# FA 22:6

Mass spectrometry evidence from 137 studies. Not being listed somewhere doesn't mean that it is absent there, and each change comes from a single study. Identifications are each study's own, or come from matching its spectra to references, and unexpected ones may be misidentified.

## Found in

- feces (Mus musculus) [16 studies]
- liver (Mus musculus) [10 studies]
- blood plasma (Homo sapiens) [9 studies]
- blood serum (Mus musculus) [9 studies]
- feces (Homo sapiens) [7 studies]
- blood serum (Homo sapiens) [6 studies]
- heart (Mus musculus) [4 studies]
- colon (Mus musculus) [3 studies]
- blood serum (Gallus gallus) [2 studies]
- tear fluid (Homo sapiens) [2 studies]
- feces (Rattus norvegicus) [2 studies]
- kidney (Rattus norvegicus) [2 studies]
- coelomic fluid (Azumapecten farreri) [1 study]
- copepodite (Calanus helgolandicus with Calanus finmarchicus) [1 study]
- sperm (Crassostrea gigas) [1 study]
- oocytes (Crassostrea gigas) [1 study]
- hindgut (Cyprinus carpio) [1 study]
- hindgut (Cyprinus carpio with Aeromonas hydrophila) [1 study]
- intestinal contents (Cyprinus carpio) [1 study]
- cultured cells (Emiliania huxleyi) [1 study]
- cultured cells (Emiliania huxleyi with Emiliania huxleyi virus) [1 study]
- breast muscle (Gallus gallus) [1 study]
- cecum (Gallus gallus) [1 study]
- cecal contents (Gallus gallus) [1 study]
- blood (Homo sapiens) [1 study]
- HONE-1 cells (Homo sapiens) [1 study]
- colorectal tumor (Homo sapiens) [1 study]
- iPSC-derived neural cells (Homo sapiens) [1 study]
- HEK293T cells (Homo sapiens) [1 study]
- MDA-MB-231 cells (Homo sapiens) [1 study]
- HCT116 cells (Homo sapiens) [1 study]
- skeletal muscle (Homo sapiens) [1 study]
- heart left ventricle (Homo sapiens) [1 study]
- HEK293 cells (Homo sapiens) [1 study]
- diabetic foot ulcer (Homo sapiens with Staphylococcus aureus) [1 study]
- NCI-H460 cells (Homo sapiens) [1 study]
- HEC-1-B cells (Homo sapiens) [1 study]
- left atrial appendage (Homo sapiens) [1 study]
- breast milk (Homo sapiens) [1 study]
- N/TERT-1 cells (Homo sapiens) [1 study]
- 786-O xenograft tumor (Homo sapiens with Mus musculus) [1 study]
- lung (Homo sapiens) [1 study]
- saliva (Homo sapiens) [1 study]
- esophageal squamous cell carcinoma cells (Homo sapiens) [1 study]
- brain organoids (Homo sapiens) [1 study]
- cerebral cortex (Homo sapiens) [1 study]
- corpus callosum (Homo sapiens) [1 study]
- PANC-1 cells (Homo sapiens) [1 study]
- SW1990 cells (Homo sapiens) [1 study]
- feces (Manis javanica with Manis pentadactyla) [1 study]
- bone marrow-derived dendritic cells (Mus musculus) [1 study]
- gastrocnemius muscle (Mus musculus) [1 study]
- intestinal contents (Mus musculus) [1 study]
- epidermis (Mus musculus) [1 study]
- feces (Mus musculus with Romboutsia ilealis) [1 study]
- testis (Mus musculus) [1 study]
- feces (Mus musculus with Rhizopus microsporus) [1 study]
- bone marrow-derived osteoclasts (Mus musculus) [1 study]
- tumor-associated macrophages (Mus musculus) [1 study]
- skin wound (Mus musculus) [1 study]
- colon contents (Mus musculus) [1 study]
- skin (Mus musculus) [1 study]
- inguinal white adipose tissue (Mus musculus) [1 study]
- tear fluid (Mus musculus) [1 study]
- C2C12 cells (Mus musculus) [1 study]
- intestine (Mus musculus) [1 study]
- hepatocytes (Mus musculus) [1 study]
- blood plasma (Mus musculus) [1 study]
- brown adipocytes (Mus musculus) [1 study]
- stomach (Mus musculus) [1 study]
- inner ear (Mus musculus) [1 study]
- brown adipose tissue (Mus musculus) [1 study]
- kidney (Mus musculus) [1 study]
- brain (Mus musculus) [1 study]
- cerebral cortex (Mus musculus) [1 study]
- retina (Mus musculus) [1 study]
- skeletal muscle satellite cells (Ovis aries) [1 study]
- longissimus dorsi muscle (Ovis aries) [1 study]
- gill (Penaeus vannamei) [1 study]
- blood plasma (Rattus norvegicus) [1 study]
- liver (Rattus norvegicus) [1 study]
- colon (Rattus norvegicus) [1 study]
- blood serum (Rattus norvegicus) [1 study]
- cecal contents (Rattus norvegicus) [1 study]
- blood serum (Sus scrofa) [1 study]
- placenta (Sus scrofa) [1 study]
- milk (Sus scrofa) [1 study]
- liver (Sus scrofa) [1 study]

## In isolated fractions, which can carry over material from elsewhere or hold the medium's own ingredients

- Huh7 cells, Golgi apparatus (Homo sapiens) [1 study]
- PANC-1 cells, culture medium (Homo sapiens) [1 study]

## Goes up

- critical vs non-critical COVID-19, in citrate blood plasma from adults: 1.9× (n=18)
- control purified diet vs chow, in feces of mice: 1.8× (n=5)
- podophyllotoxin vs control, in colonic feces of Sprague-Dawley rats: 3.2× (n=7)
- cefaclor exposure vs no antibiotic, in feces of male C57BL/6J mice: 1.6× (n=10)
- subarachnoid hemorrhage vs sham (24 h), in colon feces of adult male C57BL/6J mice: 1.8× (n=7)
- early-stage lung adenocarcinoma tumour vs paired normal adjacent tissue, in resected lung tissue from patients with early-stage lung adenocarcinoma: 1.8× (n=65)
- insulin adipogenic induction vs uninduced, in cultured skeletal muscle satellite cells isolated from longissimus dorsi of 1-day-old Hu sheep: 1.6× (n=6)
- dry eye disease vs healthy, in human tear fluid collected on Schirmer strips: 2.3× (n=3)

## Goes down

- FH-wildtype RCC vs no-tumor controls, in human blood plasma: 3.1× (n=10)
- control purified diet vs chow, at baseline (0 h), in blood serum of mice: 1.6× (n=5)
- ketogenic diet vs chow, at baseline (0 h), in blood serum of mice: 1.6× (n=5)
- end-stage renal disease vs healthy, in blood serum of adults: 2.1× (n=68)
- day 7 vs day 2 on chick CAM, cryopreserved fragments, in human metastatic triple-negative breast cancer patient-derived xenograft tumour tissue: 1.6× (n=3)
- brown adipocyte-like differentiation (96 h) vs undifferentiated, wild type, in mouse C2C12 cells: 2.8× (n=3)
- pre-IBD (high-fat diet plus antibiotics) vs healthy control, in colon tissue of mice: 3.5× (n=6)
- A769662 (8 h) vs DMSO, in SV40 large T-immortalized mouse embryonic fibroblasts: 2.1× (n=3)
- A769662 plus erastin vs erastin alone (8 h), in SV40 large T-immortalized mouse embryonic fibroblasts: 2× (n=3)
- two-hit HFpEF (high-fat diet + L-NAME) vs control, in heart tissue of mice: 2.1× (n=3)
- nicotinamide riboside chow (8 weeks) vs control chow, Taz knockout, in heart of mice: 1.7× (n=6)
- ischemia-reperfusion injury (45 days) vs uninjured, young mice, in kidneys of male C57BL/6J mice: 1.6× (n=3)
- tetracycline vs saline, in liver of male ICR mice: 1.6× (n=7)
- oxygen-induced retinopathy vs normal development, postnatal day 15, in retinas of C57BL/6J mouse pups: 1.5× (n=6)
- oxygen-induced retinopathy vs normal development, postnatal day 17, in retinas of C57BL/6J mouse pups: 1.6× (n=6)